Metabolites of female rat serum detected by positive-mode LC-MS

Serum from female Sprague-Dawley rats was profiled by untargeted reversed-phase LC-MS in positive ionization mode. The rats were either untreated controls or animals put through repeated cycles of estradiol benzoate and oxytocin injections, which provoke uterine contractions and model recurrent pelvic pain. Both groups are pooled here to give an overview of serum contents.

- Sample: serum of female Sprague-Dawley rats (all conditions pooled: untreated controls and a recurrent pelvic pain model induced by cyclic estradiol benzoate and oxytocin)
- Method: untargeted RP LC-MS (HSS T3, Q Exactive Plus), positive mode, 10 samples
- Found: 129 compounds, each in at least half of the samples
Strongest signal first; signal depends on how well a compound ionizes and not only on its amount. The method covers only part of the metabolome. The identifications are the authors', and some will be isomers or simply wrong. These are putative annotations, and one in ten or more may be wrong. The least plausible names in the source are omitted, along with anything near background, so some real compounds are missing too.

- LPC 20:4
- LPC 18:2
- Tryptophan
- Phenylalanine
- LPC 18:0
- CAR 2:0
- Tyrosine
- LPC 22:6
- Carnitine
- Valine
- Uric acid
- S1P
- Arginine
- LPC 15:0
- LPE 16:0
- Methionine
- LPE 18:0
- LPC 14:0
- CAR 16:0
- CAR 18:1
- LPC 18:1
- LPE 18:1
- CAR 4:0
- Sphinganine 1-phosphate
- Pipecolic acid
- Pantothenic acid
- LPC 16:0
- LPC 20:3
- Corticosterone
- CAR 3:0
- Methionine sulfoxide
- Serotonin
- Glycocholic acid
- LPC 20:5
- gamma-Glu-Ile
- CAR 18:2
- LPC 17:0
- Indole-3-propionic acid
- LPC 20:1
- LPC 22:5
- Pro-Ile
- Cholic acid
- Phenylacetylglycine
- Glycerophosphocholine
- LPC O-16:0
- LPC 17:1
- PC 18:0_18:2
- Kynurenine
- MG 16:0
- Glutamic acid
- Sphingosine
- gamma-Glu-Phe
- Citric acid
- Trigonelline
- CAR 16:1
- Taurocholic acid
- Citrulline
- Cytidine
- CAR 14:1
- Palmitoylethanolamide
- CAR 20:4
- Trimethylamine N-oxide
- CAR 4:0;OH
- Deoxycarnitine
- CAR 10:1
- Sphinganine
- CAR 12:0
- Dimethylarginine
- LPE 20:4
- N6,N6,N6-Trimethyllysine
- Taurochenodeoxycholic acid
- gamma-Glu-Val
- Pro-Hyp
- Hippuric acid
- Bilirubin
- Thiamine
- CAR 14:2
- 4-Guanidinobutanoic acid
- Riboflavin
- Kynurenic acid
- gamma-Glu-Tyr
- LPE 18:2
- LPC P-18:1
- N5-Acetylornithine
- Biotin
- 1-Methyladenosine
- PC 18:0_20:4
- Pseudouridine
- Hypoxanthine
- CAR 12:1
- Taurodeoxycholic acid
- Cholesterol
- Spermidine
- Indole-3-acetic acid
- N6-Acetyllysine
- Anserine
- N-Acetylleucine
- N-Acetyltryptophan
- Indolelactic acid
- Ergothioneine
- Hexanoylglycine
- Chenodeoxycholic acid
- 5'-Methylthioadenosine
- Oleoyl ethanolamide
- Equol
- N-Acetylphenylalanine
- Leu-Ala
- Pro-Phe
- Xanthurenic acid
- Thymidine
- Myristoylglycine
- LPC 22:4
- MG 18:2
- Stearoyl ethanolamide
- N2,N2-Dimethylguanosine
- Biliverdin
- Hyodeoxycholic acid
- Phe-Leu
- Adenosine
- LPI 20:4
- Lithocholic acid
- Glycochenodeoxycholic acid
- LPC P-16:0
- LPC 20:2
- MG 18:1
- Daidzein 7-O-glucuronide
- PC O-18:1/20:4
- PC 16:0_22:6
- PC 16:0_18:2

Lysophosphatidylcholines with several acyl chains lead the list, followed by aromatic amino acids and acetylcarnitine, with a long series of other acylcarnitines further down. Corticosterone, the main glucocorticoid of rats, is detected. The soy isoflavone products equol and daidzein glucuronide most likely come from the chow.